PE P-38:1

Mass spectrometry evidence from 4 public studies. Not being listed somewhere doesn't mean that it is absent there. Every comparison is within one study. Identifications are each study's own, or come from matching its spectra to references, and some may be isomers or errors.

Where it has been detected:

  skeletal muscle (Homo sapiens) [1 study]
  heart left ventricle (Homo sapiens) [1 study]
  breast milk (Homo sapiens) [1 study]
  heart (Mus musculus) [1 study]